SM 18:0;O2/24:0

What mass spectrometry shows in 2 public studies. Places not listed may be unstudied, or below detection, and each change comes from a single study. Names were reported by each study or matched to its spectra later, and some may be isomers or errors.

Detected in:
* HCT116 cells (Homo sapiens): 1 study
* bone marrow-derived megakaryocytes (Mus musculus): 1 study

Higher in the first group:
* day 3 vs day 1 of megakaryocyte differentiation, in megakaryocytes differentiated in culture with thrombopoietin from bone marrow cells of adult C57BL/6J mice: 8.3× (n=3)
* day 7 vs day 1 of megakaryocyte differentiation, in megakaryocytes differentiated in culture with thrombopoietin from bone marrow cells of adult C57BL/6J mice: 7.4× (n=3)